Title: 1-Octanol

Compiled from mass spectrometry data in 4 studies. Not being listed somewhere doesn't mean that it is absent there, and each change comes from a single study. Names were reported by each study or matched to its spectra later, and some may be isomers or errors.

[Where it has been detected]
  fruit (Cucumis melo)	1 study
  bud (Lycium barbarum)	1 study
  longissimus dorsi muscle (Oryctolagus cuniculus)	1 study

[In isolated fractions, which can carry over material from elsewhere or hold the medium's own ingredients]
  wine, glycosidically-bound volatiles (Vitis vinifera with Saccharomyces cerevisiae)	1 study